Title: Allantoin (entries 1 to 163 of 326)

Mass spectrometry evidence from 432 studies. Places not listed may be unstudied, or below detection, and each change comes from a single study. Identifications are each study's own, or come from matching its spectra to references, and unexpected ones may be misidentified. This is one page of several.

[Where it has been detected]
• blood serum (Mus musculus); 48 studies
• feces (Mus musculus); 34 studies
• liver (Mus musculus); 28 studies
• blood plasma (Homo sapiens); 22 studies
• blood serum (Homo sapiens); 17 studies
• feces (Homo sapiens); 16 studies
• blood serum (Rattus norvegicus); 16 studies
• blood plasma (Mus musculus); 14 studies
• urine (Homo sapiens); 7 studies
• cecal contents (Mus musculus); 7 studies
• blood plasma (Bos taurus); 5 studies
• rumen fluid (Bos taurus); 4 studies
• milk (Bos taurus); 4 studies
• cecal contents (Gallus gallus); 4 studies
• brain (Mus musculus); 4 studies
• colon contents (Mus musculus); 4 studies
• heart (Mus musculus); 4 studies
• blood serum (Sus scrofa); 4 studies
• head (Drosophila melanogaster); 3 studies
• root (Glycine max); 3 studies
• saliva (Homo sapiens); 3 studies
• gastrocnemius muscle (Mus musculus); 3 studies
• blood serum (Ovis aries); 3 studies
• blood plasma (Rattus norvegicus); 3 studies
• feces (Bos taurus); 2 studies
• blood serum (Bos taurus); 2 studies
• blood serum (Capra hircus); 2 studies
• blood plasma (Equus caballus); 2 studies
• blood serum (Gallus gallus); 2 studies
• nasal lavage fluid (Homo sapiens); 2 studies
• synovial fluid (Homo sapiens); 2 studies
• breast milk (Homo sapiens); 2 studies
• lung (Mus musculus); 2 studies
• colon (Mus musculus); 2 studies
• kidney (Mus musculus); 2 studies
• intestinal contents (Mus musculus); 2 studies
• cerebral cortex (Mus musculus); 2 studies
• quadriceps muscle (Mus musculus); 2 studies
• grain (Oryza sativa); 2 studies
• blood plasma (Ovis aries); 2 studies
• longissimus dorsi muscle (Ovis aries); 2 studies
• liver (Rattus norvegicus); 2 studies
• cecal content (Rattus norvegicus); 2 studies
• blood plasma (Sus scrofa); 2 studies
• feces (Sus scrofa); 2 studies
• milk (Sus scrofa); 2 studies
• leaf (Triticum aestivum); 2 studies
• whey (Acetobacter fabarum with Lactococcus lactis with Bos taurus); 1 study
• whey (Acetobacter ghanensis with Lactococcus lactis with Bos taurus); 1 study
• leaf (Amaranthus caudatus); 1 study
• seed (Amaranthus caudatus); 1 study
• leaf (Amaranthus cruentus); 1 study
• seed (Amaranthus cruentus); 1 study
• leaf (Amaranthus hypochondriacus); 1 study
• seed (Amaranthus hypochondriacus); 1 study
• brain (Apis mellifera); 1 study
• cell suspension culture (Arabidopsis thaliana); 1 study
• root (Arabidopsis thaliana); 1 study
• seed (Arabidopsis thaliana); 1 study
• grain (Avena sativa); 1 study
• taproot (Beta vulgaris); 1 study
• brain (Bombus terrestris); 1 study
• whole organism (Bombyx mori); 1 study
• whole larva (Bombyx mori); 1 study
• liver (Bos grunniens); 1 study
• milk (Bos grunniens); 1 study
• jejunum (Bos grunniens); 1 study
• jejunum (Bos grunniens with Escherichia coli); 1 study
• jejunum (Bos grunniens with Escherichia coli with Pediococcus pentosaceus); 1 study
• rectal contents (Bos taurus); 1 study
• colostrum (Bos taurus); 1 study
• leaf (Bougainvillea spectabilis); 1 study
• mesophyll cells (Brassica napus); 1 study
• guard cells (Brassica napus); 1 study
• milk (Bubalus bubalis); 1 study
• leaf (Camellia sinensis); 1 study
• milk (Camelus bactrianus); 1 study
• blood serum (Canis lupus familiaris); 1 study
• blood plasma (Canis lupus familiaris); 1 study
• inflorescence (Cannabis sativa); 1 study
• blood plasma (Capra hircus); 1 study
• skeletal muscle (Capra hircus); 1 study
• rumen fluid (Capra hircus); 1 study
• rectal contents (Capra hircus); 1 study
• milk (Capra hircus); 1 study
• ovary (Capra hircus); 1 study
• uterus (Capra hircus); 1 study
• feces (Cervus elaphus); 1 study
• antler tip mesenchyme (Cervus nippon); 1 study
• seed (Chenopodium album); 1 study
• seed (Chenopodium formosanum); 1 study
• seed (Chenopodium quinoa); 1 study
• cultured cells (Chromochloris zofingiensis); 1 study
• intestinal contents (Cyprinus carpio); 1 study
• hindgut (Cyprinus carpio); 1 study
• hindgut (Cyprinus carpio with Aeromonas hydrophila); 1 study
• larva (Danio rerio); 1 study
• mycelium (Diaporthe nobilis with Bacillus velezensis); 1 study
• tuber (Dioscorea polystachya); 1 study
• bulbil (Dioscorea polystachya); 1 study
• whole body (Drosophila melanogaster); 1 study
• hemolymph (Drosophila melanogaster); 1 study
• bract (Ephedra monosperma); 1 study
• stem (Ephedra monosperma); 1 study
• milk (Equus asinus); 1 study
• milk (Equus caballus); 1 study
• blood serum (Felis catus); 1 study
• feces (Felis catus); 1 study
• lung (Gallus gallus); 1 study
• lung (Gallus gallus with Avian orthoavulavirus 1); 1 study
• intestinal contents (Gallus gallus); 1 study
• feces (Gallus gallus); 1 study
• subcutaneous adipose tissue (Gallus gallus domesticus); 1 study
• leaf (Ginkgo biloba); 1 study
• hypocotyl (Glycine max with Rhizoctonia solani); 1 study
• stem (Glycine max); 1 study
• HEK293 cells (Homo sapiens); 1 study
• HCCLM3 cells (Homo sapiens); 1 study
• carotid atherosclerotic plaque (Homo sapiens); 1 study
• vaginal secretion (Homo sapiens); 1 study
• vagina (Homo sapiens); 1 study
• colostrum (Homo sapiens); 1 study
• blood (Homo sapiens); 1 study
• dried blood spot (Homo sapiens); 1 study
• diabetic foot ulcer (Homo sapiens with Staphylococcus aureus); 1 study
• monocytes (Homo sapiens); 1 study
• CD14+ monocytes (Homo sapiens); 1 study
• tear fluid (Homo sapiens); 1 study
• platelets (Homo sapiens); 1 study
• pluripotent stem cells (Homo sapiens); 1 study
• definitive endoderm (Homo sapiens); 1 study
• sputum (Homo sapiens); 1 study
• Ramos cells (Homo sapiens); 1 study
• colorectal cancer organoids (Homo sapiens); 1 study
• B cells (Homo sapiens with Human gammaherpesvirus 4); 1 study
• PC-3M cells (Homo sapiens); 1 study
• sweat (Homo sapiens); 1 study
• skin (Homo sapiens); 1 study
• patient-derived xenograft tumor (Homo sapiens with Mus musculus); 1 study
• meconium (Homo sapiens); 1 study
• blood plasma (Homo sapiens with Trypanosoma brucei); 1 study
• oropharynx (Homo sapiens); 1 study
• MCF-7 cells (Homo sapiens); 1 study
• MDA-MB-231 cells (Homo sapiens); 1 study
• glioblastoma xenograft (Homo sapiens with Mus musculus); 1 study
• nasal mucus (Homo sapiens); 1 study
• Jurkat cells (Homo sapiens); 1 study
• MOLT-16 cells (Homo sapiens); 1 study
• ascending aorta (Homo sapiens); 1 study
• colorectum (Homo sapiens); 1 study
• OVCAR-8 cells (Homo sapiens); 1 study
• 786-O cells (Homo sapiens); 1 study
• follicular fluid (Homo sapiens); 1 study
• pancreas (Homo sapiens); 1 study
• Panc 10.05 cells (Homo sapiens); 1 study
• HepG2 cells (Homo sapiens); 1 study
• leaf (Hordeum vulgare); 1 study
• grain (Hordeum vulgare); 1 study
• ISE6 cells (Ixodes scapularis); 1 study
• ISE6 cells (Ixodes scapularis with Anaplasma phagocytophilum); 1 study
• ISE6 cells (Ixodes scapularis with Borrelia burgdorferi); 1 study
• ISE6 cells (Ixodes scapularis with Rickettsia buchneri); 1 study
• cultured cells (Komagataella phaffii); 1 study